Faecal metabolites of Holstein dairy cows at calving without chromium supplementation (LC-MS, positive ion mode)

Holstein cows in late pregnancy were fed a standard pre-partum diet with no chromium propionate for about three weeks before calving. Faeces were taken from the rectum on the day of calving and analysed by untargeted liquid chromatography–mass spectrometry in positive ion mode. Chromium propionate supplies trivalent chromium and is fed to transition cows to support insulin action around calving. These unsupplemented cows serve as the reference group.

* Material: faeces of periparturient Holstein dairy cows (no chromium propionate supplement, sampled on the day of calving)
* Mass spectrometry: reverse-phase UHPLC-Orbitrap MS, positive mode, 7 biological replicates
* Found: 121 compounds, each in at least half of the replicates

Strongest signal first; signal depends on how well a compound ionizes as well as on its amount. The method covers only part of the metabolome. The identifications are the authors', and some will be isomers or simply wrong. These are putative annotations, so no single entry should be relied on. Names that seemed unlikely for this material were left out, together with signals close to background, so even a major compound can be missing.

* Phenylalanine
* Guanine
* Xanthine
* 7-Ketolithocholic acid
* Uracil
* Nicotinic acid
* Tyrosine
* Valine
* Thymine
* Methionine
* Adenine
* Leu-Pro
* Proline
* Cytosine
* Glutamic acid
* Deoxyadenosine
* Choline
* Deoxyguanosine
* Creatinine
* Pipecolic acid
* 9-OxoODE
* Citrulline
* Lysine
* Sphinganine
* Ala-Pro
* Betaine
* 7-Methylguanine
* Pantothenic acid
* Threonine
* Urocanic acid
* Arginine
* Palmitoylethanolamide
* Inosine
* Phe-Pro
* Spermidine
* Tyramine
* LPC 18:2
* Indole-3-acetic acid
* Pyroglutamic acid
* Carnitine
* Gly-Leu
* Oleoyl ethanolamide
* Gly-Pro
* Methionine sulfoxide
* Phytosphingosine
* gamma-Glu-Leu
* CAR 18:0
* N6-Acetyllysine
* 3'-AMP
* GABA
* Coumestrol
* Daidzein
* Xanthurenic acid
* Pyridoxal
* 2-Aminoadipic acid
* N-Acetylornithine
* Glutamine
* Asp-Phe
* N-Acetyltyrosine
* 1-Methyladenosine
* Val-Pro
* Serine
* CAR 3:0
* Ala-Ile
* Ala-Tyr
* CAR 18:1
* Carbamoylaspartic acid
* gamma-Glu-Met
* MG 18:1
* Gly-Tyr
* Gly-Val
* Deoxyuridine
* gamma-Glu-Tyr
* Biliverdin
* Phenylacetylglycine
* Sphingosine
* 1-Methyladenine
* Tryptamine
* 2-Methylguanosine
* 7-Methylguanosine
* Deoxycytidine
* Cyclo(Pro-Tyr)
* Kynurenine
* Pyridoxamine
* Indolelactic acid
* CAR 16:0
* Indoleacrylic acid
* Hippuric acid
* 1-Methylhistidine
* alpha-Tocopherol
* N-Acetylarginine
* MG 16:0
* 2-Methylbutyrylcarnitine
* LPC 18:1
* Cer 18:1;O2/16:0
* CAR 6:0
* Ala-Trp
* N-Acetylputrescine
* Histamine
* 1-Methylxanthine
* Asparagine
* Gluconic acid
* LPC 17:0
* Ala-Lys
* LPC 15:0
* N6,N6,N6-Trimethyllysine
* CAR 17:0
* Phe-Phe
* Cadaverine
* CMP
* DG 16:0_18:2
* gamma-Tocopherol
* Bilirubin
* CAR 15:0
* Asp-Glu
* N-Acetylaspartic acid
* Ornithine
* Cholesterol
* LPA 16:0
* MGDG 18:3_18:3
* LPC 16:1

The top of the list is mostly free amino acids such as phenylalanine, tyrosine, valine and methionine, together with nucleobases such as guanine, xanthine, uracil and thymine. These are typical breakdown products of digesta and microbial biomass in the hindgut. Plant isoflavonoids from the feed, daidzein and coumestrol, are also detected, along with the bile acid derivative 7-ketolithocholic acid.